Title: Neoxanthin

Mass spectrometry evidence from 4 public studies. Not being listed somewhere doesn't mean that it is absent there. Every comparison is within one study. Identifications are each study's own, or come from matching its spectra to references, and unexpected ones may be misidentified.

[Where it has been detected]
• berry (Vitis vinifera) — 2 studies
• needle (Cryptomeria fortunei) — 1 study
• ovary (Solanum lycopersicum) — 1 study

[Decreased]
• berries of field-grown Vitis vinifera cv. Tocai Friulano grapevines | water deficit vs irrigated control, at 68 days after anthesis | 1.5× (n=4)
• whole berries of field-grown Vitis vinifera cv. Merlot | harvest (E-L 38) vs early green berry (E-L 31), well-watered | 2.6× (n=8)
• ovaries of Solanum lycopersicum cv. Micro-Tom plants | pollinated vs unpollinated, 4 days after anthesis, wild type | 1.9× (n=6)
• ovaries of Solanum lycopersicum cv. Micro-Tom plants | procera mutant vs wild type, unpollinated, 4 days after anthesis | 1.9× (n=6)